== HMG-CoA ==

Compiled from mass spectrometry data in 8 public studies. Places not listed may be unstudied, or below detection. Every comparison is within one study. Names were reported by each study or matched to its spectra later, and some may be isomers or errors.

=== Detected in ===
• cultured cells (Schizosaccharomyces pombe)  3 studies
• H1792 cells (Homo sapiens)  1 study
• SCC13 cells (Homo sapiens)  1 study
• bone marrow-derived dendritic cells (Mus musculus)  1 study
• cultured cells (Saccharomyces cerevisiae)  1 study
• leaf (Solanum habrochaites)  1 study
• glandular trichome (Solanum habrochaites)  1 study
• leaf (Solanum lycopersicum)  1 study
• glandular trichome (Solanum lycopersicum)  1 study

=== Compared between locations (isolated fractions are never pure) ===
• Solanum habrochaites | glandular trichomes vs leaves, S. habrochaites LA1777 | 2.3× higher (n=3)